Metabolite changes in Staphylococcus aureus RN4220 on acquiring the micrococcin P1 plasmid pD4-19 (negative-mode flow-injection MS)

Plasmid pD4-19 carries the gene cluster for micrococcin P1, a ribosomally synthesized, heavily modified thiopeptide bacteriocin, and was moved by electroporation into the laboratory strain Staphylococcus aureus RN4220. The initial transformant makes the compound but grows poorly. Here its cells are compared with plasmid-free RN4220 after five hours of growth in rich medium, matched by optical density and analysed by flow-injection mass spectrometry with mass-based annotation.

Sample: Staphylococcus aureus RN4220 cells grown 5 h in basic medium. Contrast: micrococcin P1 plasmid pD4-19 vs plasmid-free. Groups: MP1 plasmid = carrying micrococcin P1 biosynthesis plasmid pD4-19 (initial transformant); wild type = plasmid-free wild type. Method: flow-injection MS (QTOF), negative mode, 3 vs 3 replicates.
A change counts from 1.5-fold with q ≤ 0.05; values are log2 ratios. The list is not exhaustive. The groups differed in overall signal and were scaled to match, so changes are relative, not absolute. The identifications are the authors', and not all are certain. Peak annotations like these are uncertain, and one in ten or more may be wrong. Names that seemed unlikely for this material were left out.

Of 49 compounds compared, 7 were higher and 1 lower in “MP1 plasmid” than in “wild type”.

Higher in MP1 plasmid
compound,log2 ratio,replicates agreeing
Citrulline,+1.6,3/3
AMP,+1.6,3/3
Succinic acid,+1.1,3/3
Adenosine,+1.0,3/3
Proline,+1.0,3/3
Ornithine,+0.7,3/3
Alanine,+0.6,3/3

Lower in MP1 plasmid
compound,log2 ratio,replicates agreeing
Serine,-0.9,2/2

Citrulline and ornithine rise together with proline, all linked to arginine metabolism, and AMP and adenosine are also higher in the transformant. Serine falls. The transformant carries the whole plasmid, which holds other genes besides the bacteriocin cluster.